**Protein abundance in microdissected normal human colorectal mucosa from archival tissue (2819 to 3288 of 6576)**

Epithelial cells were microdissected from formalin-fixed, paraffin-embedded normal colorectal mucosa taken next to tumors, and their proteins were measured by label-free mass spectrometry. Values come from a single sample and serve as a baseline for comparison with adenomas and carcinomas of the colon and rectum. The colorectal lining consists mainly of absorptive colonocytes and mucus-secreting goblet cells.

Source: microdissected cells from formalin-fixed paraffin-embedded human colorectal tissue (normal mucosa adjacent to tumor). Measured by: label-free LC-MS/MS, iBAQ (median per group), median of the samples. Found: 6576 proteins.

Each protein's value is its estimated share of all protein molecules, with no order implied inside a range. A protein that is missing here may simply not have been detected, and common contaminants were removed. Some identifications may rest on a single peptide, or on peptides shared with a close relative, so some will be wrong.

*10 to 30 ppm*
AARS2 [Q5JTZ9]; ACSL1 [P33121]; ACTR10 [Q9NZ32]; ADPRS [Q9NX46]; AGL [P35573]; AGO2 [Q9UKV8]; AHCYL1 [O43865]; AKAP5 [P24588]; ALCAM [Q13740]; ALG1 [Q9BT22]; ANKFY1 [Q9P2R3]; ANKRD22 [Q5VYY1]; APIP [Q96GX9]; APOC3 [P02656]; APP [P05067]; APPL2 [Q8NEU8]; ARFGAP1 [Q8N6T3]; ARFRP1 [Q13795]; ARHGAP18 [Q8N392]; ARHGEF7 [Q14155]; ARMC1 [Q9NVT9]; ARSL [P51690]; ASF1A [Q9Y294]; ASMTL [O95671]; ASPN [Q9BXN1]; ATE1 [O95260]; ATL2 [Q8NHH9]; ATP2B1 [P20020].
ATP6V0A1 [Q93050]; ATP6V1H [Q9UI12]; BABAM1 [Q9NWV8]; BABAM2 [Q9NXR7]; BCKDK [O14874]; BCL2L13 [Q9BXK5]; BCL7C [Q8WUZ0]; BCS1L [Q9Y276]; C4BPB [P20851]; CA4 [P22748]; CAD [P27708]; CAPN9 [O14815]; CASP8 [Q14790]; CAVIN2 [O95810]; CBR4 [Q8N4T8]; CBX1 [P83916]; CCAR1 [Q8IX12]; CCDC25 [Q86WR0]; CCDC51 [Q96ER9]; CD163 [Q86VB7]; CD177 [Q8N6Q3]; CD36 [P16671]; CD58 [P19256]; CDC42EP4 [Q9H3Q1]; CDK11A [Q9UQ88]; CDK5 [Q00535]; CDS2 [O95674]; CEACAM1 [P13688].
CENPV [Q7Z7K6]; CFDP1 [Q9UEE9]; CFHR1 [Q03591]; CHCHD5 [Q9BSY4]; CHST5 [Q9GZS9]; CIAO2B [Q9Y3D0]; CKAP5 [Q14008]; CLIC2 [O15247]; CLPB [Q9H078]; CNNM4 [Q6P4Q7]; CNOT1 [A5YKK6]; CNOT6L [Q96LI5]; COA7 [Q96BR5]; COG1 [Q8WTW3]; COG3 [Q96JB2]; COG7 [P83436]; COPS7B [Q9H9Q2]; CPD [O75976]; CPQ [Q9Y646]; CRABP1 [P29762]; CRACR2A [Q9BSW2]; CRP [P02741]; CRYZL1 [O95825]; CST4 [P01036]; CUL4A [Q13619]; CUL4B [Q13620]; CYBA [P13498]; DAG1 [Q14118].
DCTN6 [O00399]; DDX10 [Q13206]; DDX23 [Q9BUQ8]; DDX42 [Q86XP3]; DEF6 [Q9H4E7]; DENND10 [Q8TCE6]; DNAJB12 [Q9NXW2]; DNAJB6 [O75190]; DNAJC10 [Q8IXB1]; DNAJC19 [Q96DA6]; DNAJC30 [Q96LL9]; DOP1B [Q9Y3R5]; EARS2 [Q5JPH6]; ECPAS [Q5VYK3]; EEA1 [Q15075]; EFEMP2 [O95967]; EIPR1 [Q53HC9]; ELAC2 [Q9BQ52]; ELMO1 [Q92556]; ELMO3 [Q96BJ8]; ENOSF1 [Q7L5Y1]; EPB41L3 [Q9Y2J2]; EPS15 [P42566]; ERAP2 [Q6P179]; ERLEC1 [Q96DZ1]; ERN2 [Q76MJ5]; ESRP2 [Q9H6T0]; EXOC8 [Q8IYI6].
FABP3 [P05413]; FAF1 [Q9UNN5]; FAM50A [Q14320]; FARS2 [O95363]; FECH [P22830]; FHIT [P49789]; FIBP [O43427]; FIP1L1 [Q6UN15]; FLAD1 [Q8NFF5]; FNDC3A [Q9Y2H6]; FOXK1 [P85037]; GABPA [Q06546]; GAK [O14976]; GALNT1 [Q10472]; GALNT5 [Q7Z7M9]; GALT [P07902]; GBP2 [P32456]; GCHFR [P30047]; GGA1 [Q9UJY5]; GGT5 [P36269]; GNB4 [Q9HAV0]; GOLT1B [Q9Y3E0]; GRWD1 [Q9BQ67]; GTPBP6 [O43824]; GYS1 [P13807]; HAT1 [O14929]; HIKESHI [Q53FT3]; HOXB13 [Q92826].
HSCB [Q8IWL3]; HTRA2 [O43464]; HYPK [Q9NX55]; ICAM1 [P05362]; IRF2BP2 [Q7Z5L9]; ITIH2 [P19823]; IVNS1ABP [Q9Y6Y0]; JTB [O76095]; KHDRBS3 [O75525]; KLKB1 [P03952]; KPNA1 [P52294]; KRTCAP3 [Q53RY4]; LDHD [Q86WU2]; LEFTY1 [O75610]; LGALSL [Q3ZCW2]; LGMN [Q99538]; LRP1 [Q07954]; LRRC40 [Q9H9A6]; MANBA [O00462]; MAP2K1 [Q02750]; MARCHF5 [Q9NX47]; MBOAT1 [Q6ZNC8]; MCAT [Q8IVS2]; MCFD2 [Q8NI22]; MCM4 [P33991]; MED20 [Q9H944]; METTL26 [Q96S19]; METTL3 [Q86U44].
MFAP1 [P55081]; MGMT [P16455]; MICALL1 [Q8N3F8]; MICU1 [Q9BPX6]; MINDY1 [Q8N5J2]; MLKL [Q8NB16]; MOB3A [Q96BX8]; MRPL10 [Q7Z7H8]; MRPL27 [Q9P0M9]; MRPL3 [P09001]; MRTO4 [Q9UKD2]; MSH2 [P43246]; MSRB2 [Q9Y3D2]; MTFP1 [Q9UDX5]; MTFR1L [Q9H019]; MTG1 [Q9BT17]; MTIF3 [Q9H2K0]; MTM1 [Q13496]; MTPAP [Q9NVV4]; MTX2 [O75431]; MUC5B [Q9HC84]; MVB12A [Q96EY5]; MYC [P01106]; MYG1 [Q9HB07]; MYOF [Q9NZM1]; NAA20 [P61599]; NCBP1 [Q09161]; NCF1 [P14598].
NCK1 [P16333]; NCOA5 [Q9HCD5]; NDUFAF1 [Q9Y375]; NECAP2 [Q9NVZ3]; NECTIN2 [Q92692]; NEGR1 [Q7Z3B1]; NEK7 [Q8TDX7]; NEK9 [Q8TD19]; NEMF [O60524]; NFKB1 [P19838]; NIFK [Q9BYG3]; NPEPL1 [Q8NDH3]; NQO2 [P16083]; NUBP2 [Q9Y5Y2]; NUDCD1 [Q96RS6]; NUDT16 [Q96DE0]; NUDT2 [P50583]; NUFIP2 [Q7Z417]; NUMBL [Q9Y6R0]; NUP50 [Q9UKX7]; NUP98 [P52948]; OPLAH [O14841]; OSBPL2 [Q9H1P3]; PAK4 [O96013]; PBXIP1 [Q96AQ6]; PCBD2 [Q9H0N5]; PCBP3 [P57721]; PDCL3 [Q9H2J4].
PDE6D [O43924]; PDK1 [Q15118]; PDK2 [Q15119]; PDPR [Q8NCN5]; PGM2L1 [Q6PCE3]; PIGK [Q92643]; PIGT [Q969N2]; PIN1 [Q13526]; PIP4K2A [P48426]; PKN2 [Q16513]; PLAC9 [Q5JTB6]; PLEKHF2 [Q9H8W4]; PLOD3 [O60568]; PLRG1 [O43660]; PML [P29590]; POGLUT1 [Q8NBL1]; POLR1C [O15160]; POLR2B [P30876]; POLR2G [P62487]; PPP6R3 [Q5H9R7]; PRPF3 [O43395]; PRPF6 [O94906]; PRSS8 [Q16651]; PSEN1 [P49768]; PTAR1 [Q7Z6K3]; PTK2 [Q05397]; PUS1 [Q9Y606]; QPCTL [Q9NXS2].
QRICH1 [Q2TAL8]; QTRT1 [Q9BXR0]; RAB19 [A4D1S5]; RAB29 [O14966]; RAB3A [P20336]; RAB3GAP2 [Q9H2M9]; RABIF [P47224]; RAMAC [Q9BTL3]; RBKS [Q9H477]; RDX [P35241]; RER1 [O15258]; RFC4 [P35249]; RFK [Q969G6]; RGS10 [O43665]; RHEB [Q15382]; RIMOC1 [A6NDU8]; RMDN2 [Q96LZ7]; RNASE7 [Q9H1E1]; RNF7 [Q9UBF6]; RPS4Y1 [P22090]; RRAGA [Q7L523]; RRAGC [Q9HB90]; RRS1 [Q15050]; RSL24D1 [Q9UHA3]; RWDD4 [Q6NW29]; RXRA [P19793]; SAA4 [P35542]; SATB2 [Q9UPW6].
SCO2 [O43819]; SCRN1 [Q12765]; SDCBP2 [Q9H190]; SELENOM [Q8WWX9]; SEPHS2 [Q99611]; SEPTIN10 [Q9P0V9]; SEPTIN3 [Q9UH03]; SERPING1 [P05155]; SETD3 [Q86TU7]; SHPK [Q9UHJ6]; SIRT5 [Q9NXA8]; SLC25A15 [Q9Y619]; SLC25A46 [Q96AG3]; SLC33A1 [O00400]; SLC35A1 [P78382]; SLC39A14 [Q15043]; SLC44A2 [Q8IWA5]; SMARCC1 [Q92922]; SNCG [O76070]; SORBS3 [O60504]; SORT1 [Q99523]; SP1 [P08047]; SRA1 [Q9HD15]; SRPK1 [Q96SB4]; SRSF4 [Q08170]; STRN [O43815]; STXBP6 [Q8NFX7]; SUPT5H [O00267].
SUPV3L1 [Q8IYB8]; SVIP [Q8NHG7]; SWAP70 [Q9UH65]; SYF2 [O95926]; SYPL1 [Q16563]; SYTL2 [Q9HCH5]; SZRD1 [Q7Z422]; TAGLN3 [Q9UI15]; TCEAL3 [Q969E4]; TFCP2 [Q12800]; TFF1 [P04155]; THOC6 [Q86W42]; THOP1 [P52888]; THRAP3 [Q9Y2W1]; TIGAR [Q9NQ88]; TLCD3A [Q8TBR7]; TLE3 [Q04726]; TMEM106B [Q9NUM4]; TMEM223 [A0PJW6]; TMEM30A [Q9NV96]; TMEM87B [Q96K49]; TMLHE [Q9NVH6]; TSC22D4 [Q9Y3Q8]; TSPAN15 [O95858]; TSPAN9 [O75954]; TSSC4 [Q9Y5U2]; TTC1 [Q99614]; TTC9C [Q8N5M4].
TUBB2A [Q13885]; TUBB3 [Q13509]; TUBB6 [Q9BUF5]; TXNDC9 [O14530]; TXNL4A [P83876]; UBA7 [P41226]; UBE2G1 [P62253]; UBE2R2 [Q712K3]; UBL3 [O95164]; UBQLN4 [Q9NRR5]; UBXN6 [Q9BZV1]; UBXN7 [O94888]; UMAD1 [C9J7I0]; USP15 [Q9Y4E8]; VMA12 [Q8N511]; VPS26C [O14972]; VPS35L [Q7Z3J2]; VPS45 [Q9NRW7]; WASHC1 [A8K0Z3]; WASHC3 [Q9Y3C0]; WDR37 [Q9Y2I8]; YY1 [P25490]; ZDHHC3 [Q9NYG2]; ZFPL1 [O95159]; ZFR [Q96KR1]; ZNF428 [Q96B54]; ZNF622 [Q969S3].

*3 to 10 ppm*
AASDHPPT [Q9NRN7]; ACIN1 [Q9UKV3]; ADISSP [Q9GZN8]; AFDN [P55196]; AKT1S1 [Q96B36]; ARHGEF10L [Q9HCE6]; ARMCX3 [Q9UH62]; ASCC1 [Q8N9N2]; ATG7 [O95352]; BIN1 [O00499]; CARMIL1 [Q5VZK9]; CASD1 [Q96PB1]; CIAO1 [O76071]; CLRN3 [Q8NCR9]; COG6 [Q9Y2V7]; COL15A1 [P39059]; CWF19L1 [Q69YN2]; CYP3A5 [P20815]; DCTN4 [Q9UJW0].
DDC [P20711]; DPP9 [Q86TI2]; DYNLT1 [P63172]; EXOC3 [O60645]; EXOSC3 [Q9NQT5]; FAM118B [Q9BPY3]; FMNL1 [O95466]; FNBP1 [Q96RU3]; FNBP1L [Q5T0N5]; GATA6 [Q92908]; GFER [P55789]; GNAI1 [P63096]; GOLGA2 [Q08379]; GPC4 [O75487]; HABP2 [Q14520]; IGF2R [P11717]; INIP [Q9NRY2]; IPO9 [Q96P70]; KCMF1 [Q9P0J7].
KIF1C [O43896]; KPNA3 [O00505]; LAGE3 [Q14657]; LAMB1 [P07942]; LIMK2 [P53671]; MAPK9 [P45984]; MBD2 [Q9UBB5]; MCAM [P43121]; MCRIP2 [Q9BUT9]; MICAL1 [Q8TDZ2]; MVK [Q03426]; NCF2 [P19878]; NDUFB7 [P17568]; NDUFV3 [P56181]; NEDD4L [Q96PU5]; NELFA [Q9H3P2]; NELFCD [Q8IXH7]; NLN [Q9BYT8]; NMNAT3 [Q96T66].
NOP16 [Q9Y3C1]; NUB1 [Q9Y5A7]; NUBP1 [P53384]; NUMB [P49757]; NUP43 [Q8NFH3]; NUP85 [Q9BW27]; NXPE4 [Q6UWF7]; OGT [O15294]; OVCA2 [Q8WZ82]; PCNX3 [Q9H6A9]; PDLIM4 [P50479]; PDS5A [Q29RF7]; PLEKHF1 [Q96S99]; POMP [Q9Y244]; PPAT [Q06203]; PRPF38B [Q5VTL8]; PRPF40A [O75400]; PRPH [P41219]; PSAT1 [Q9Y617].
PSMG2 [Q969U7]; PTK6 [Q13882]; PTPN23 [Q9H3S7]; RAB12 [ENSG00000206418]; RAP1GAP [P47736]; RARS2 [Q5T160]; RENBP [P51606]; SCYL2 [Q6P3W7]; SDR39U1 [Q9NRG7]; SEPSECS [Q9HD40]; SGCD [Q92629]; SKIC3 [Q6PGP7]; SMAD3 [P84022]; SMPD3 [Q9NY59]; SNRNP27 [Q8WVK2]; SPAG9 [O60271]; SPINT2 [O43291]; SSU72 [Q9NP77]; STK10 [O94804].
STRN3 [Q13033]; SYTL4 [Q96C24]; TIMM50 [Q3ZCQ8]; TRIM2 [Q9C040]; UBR4 [Q5T4S7]; USP39 [Q53GS9]; UXT [Q9UBK9]; VWA8 [A3KMH1]; WIPI2 [Q9Y4P8]; WNK2 [Q9Y3S1]; ZNRD2 [O60232]; ZW10 [O43264].